Small metabolites in the venom of the Amazonian coral snake Micrurus spixii

Lyophilized venom of Micrurus spixii, an elapid that preys mainly on other snakes and amphisbaenians, was redissolved and passed through a 10 kDa filter to remove proteins. The small organic compounds and short peptides in the filtrate were then surveyed by HILIC LC-MS in both ionization modes. Snake venoms are dominated by proteins, but they also carry free nucleosides, amino-acid derivatives and other small molecules that may add to their effects on prey.

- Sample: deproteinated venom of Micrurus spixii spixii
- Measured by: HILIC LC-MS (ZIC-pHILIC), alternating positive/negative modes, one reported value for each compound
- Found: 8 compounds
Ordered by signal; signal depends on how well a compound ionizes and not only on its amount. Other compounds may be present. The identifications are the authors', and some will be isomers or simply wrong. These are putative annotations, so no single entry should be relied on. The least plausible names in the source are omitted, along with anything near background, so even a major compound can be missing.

1. Guanosine
2. 2-Oxoarginine
3. 4-Guanidinobutanoic acid
4. Guanine
5. Creatine
6. Choline
7. Proline
8. Cytidine

Purines (guanosine and guanine) and two arginine-derived guanidino compounds, 2-oxoarginine and 4-guanidinobutanoic acid, lead the list. Both guanidino compounds are known convulsants that act on GABA-A receptors.